**PE 18:2_18:3**

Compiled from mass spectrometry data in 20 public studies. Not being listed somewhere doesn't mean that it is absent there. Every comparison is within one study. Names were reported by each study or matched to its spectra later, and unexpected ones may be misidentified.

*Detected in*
root (Arabidopsis thaliana) | 2 studies
shoot (Arabidopsis thaliana) | 2 studies
leaf (Arabidopsis thaliana) | 1 study
leaf (Arabidopsis thaliana with Pseudomonas syringae) | 1 study
wing (Bombyx mori) | 1 study
leaf (Camellia sinensis) | 1 study
cultured cells (Candida albicans) | 1 study
mycelium (Cytospora chrysosperma) | 1 study
whole adult (Drosophila melanogaster) | 1 study
root (Fragaria x ananassa) | 1 study
mycelium (Fusarium oxysporum) | 1 study
mycelium (Glomerella cingulata) | 1 study
shoot (Lavandula angustifolia) | 1 study
flower bud (Malus domestica) | 1 study
leaf (Nicotiana tabacum) | 1 study
larva (Tenebrio molitor) | 1 study
larva (Thitarodes xiaojinensis) | 1 study
larva (Thitarodes xiaojinensis with Ophiocordyceps sinensis) | 1 study
berry (Vitis vinifera) | 1 study
leaf (Zea mays) | 1 study
fermented mung bean sour liquid (microbial community with Vigna radiata) | 1 study

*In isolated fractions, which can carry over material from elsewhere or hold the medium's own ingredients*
flight muscle, mitochondria (Drosophila melanogaster) | 1 study

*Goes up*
6 h vs 1 h of fermentation, in mung bean sour liquid, a traditionally fermented food: 1.5x (n=6)
tunicamycin (100 ng/ml) vs DMSO, wild type, in roots of 14-day-old Arabidopsis thaliana seedlings grown in vitro: 1.8x (n=6)
tunicamycin (100 ng/ml) vs DMSO, ire1a ire1b double mutant, in roots of 14-day-old Arabidopsis thaliana seedlings grown in vitro: 1.7x (n=6)
tunicamycin (100 ng/ml) vs DMSO, IRE1A-complemented double mutant, in roots of 14-day-old Arabidopsis thaliana seedlings grown in vitro: 1.7x (n=6)
tunicamycin (100 ng/ml) vs DMSO, ire1a ire1b double mutant, in shoots of 14-day-old Arabidopsis thaliana seedlings grown in vitro: 1.6x (n=6)